Metabolites in rhizosphere soil of Salix matsudana grown in heavy metal-contaminated soil without nitrogen fertilizer

Willow (Salix matsudana) was grown in soil contaminated with heavy metals as a phytoremediation setting, and soil clinging to the roots was sampled. This is the unfertilized control of an experiment testing urea doses. The soil was extracted in methanol–water and analysed by untargeted reversed-phase LC-MS in negative ion mode. Rhizosphere soil mixes root exudates, root debris and microbial metabolites, so any single compound may come from the plant or from soil organisms.

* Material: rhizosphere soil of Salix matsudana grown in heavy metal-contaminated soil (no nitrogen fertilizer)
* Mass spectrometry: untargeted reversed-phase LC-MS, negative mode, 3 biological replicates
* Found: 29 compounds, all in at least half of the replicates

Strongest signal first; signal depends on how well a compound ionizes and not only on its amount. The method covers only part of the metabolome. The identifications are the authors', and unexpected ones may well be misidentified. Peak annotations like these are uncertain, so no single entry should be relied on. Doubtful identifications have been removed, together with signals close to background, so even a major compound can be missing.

rank	name
1	Raffinose
2	13-HODE
3	Glucose
4	Sorbitol
5	9-HODE
6	9,10-DiHOME
7	2'-Acetylsalicortin
8	Salicylic acid
9	LPG 16:0
10	3-Methyl-2-oxovaleric acid
11	Citramalic acid
12	Adenosine
13	Suberic acid
14	Guanosine
15	10,16-Dihydroxyhexadecanoic acid
16	Deoxyguanosine
17	Salicortin
18	Caffeic acid
19	Thymidine
20	Phenylpyruvic acid
21	Xanthine
22	Ferulic acid
23	Vanillin
24	Malic acid
25	Syringaldehyde
26	Salicin
27	Salicylic acid glucoside
28	Xanthosine
29	Citric acid

Several phenolic glycosides typical of the willow family are detected, including salicortin, 2'-acetylsalicortin and salicin, pointing to a clear plant contribution to the soil extract; salicylic acid glucoside is also present. Sugars and a sugar alcohol (raffinose, glucose, sorbitol) and oxidized linoleic acid products (13-HODE, 9-HODE, 9,10-DiHOME) lead the list. The cutin monomer 10,16-dihydroxyhexadecanoic acid is also detected, consistent with plant polyester material.